# PE P-18:1_18:2

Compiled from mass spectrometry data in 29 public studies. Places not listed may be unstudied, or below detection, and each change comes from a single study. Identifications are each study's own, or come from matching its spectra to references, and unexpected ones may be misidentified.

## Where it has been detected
  heart (Mus musculus)  3 studies
  blood plasma (Homo sapiens)  2 studies
  blood serum (Homo sapiens)  2 studies
  HCT116 cells (Homo sapiens)  1 study
  iPSC-derived brain organoids (Homo sapiens)  1 study
  colorectal tumor (Homo sapiens)  1 study
  NCI-H460 cells (Homo sapiens)  1 study
  HEC-1-B cells (Homo sapiens)  1 study
  786-O xenograft tumor (Homo sapiens with Mus musculus)  1 study
  cortical organoids (Homo sapiens)  1 study
  sputum (Homo sapiens)  1 study
  saliva (Homo sapiens)  1 study
  gingiva (Homo sapiens)  1 study
  PANC-1 cells (Homo sapiens)  1 study
  SW1990 cells (Homo sapiens)  1 study
  skin wound (Mus musculus)  1 study
  blood plasma (Mus musculus)  1 study
  skin (Mus musculus)  1 study
  colon (Mus musculus)  1 study
  brain (Mus musculus)  1 study
  liver (Mus musculus)  1 study
  skeletal muscle satellite cells (Ovis aries)  1 study
  blood serum (Rattus norvegicus)  1 study
  backfat (Sus scrofa)  1 study
  liver (Sus scrofa)  1 study
  blubber (Tursiops truncatus)  1 study

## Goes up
  four weeks of swimming exercise vs sedentary [heart tissue of C57BL/6J mice]: 1.6-fold (n=5)

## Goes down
  transplant recipients at acute GvHD onset vs healthy sibling donors [EDTA blood plasma of adults]: 3.1-fold (n=12)